## BMP 38:4

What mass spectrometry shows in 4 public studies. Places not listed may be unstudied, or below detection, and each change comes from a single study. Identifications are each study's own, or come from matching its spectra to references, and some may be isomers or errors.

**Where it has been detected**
- CHO-K1 cells (Cricetulus griseus) [1 study]
- skeletal muscle (Homo sapiens) [1 study]
- heart left ventricle (Homo sapiens) [1 study]
- heart (Mus musculus) [1 study]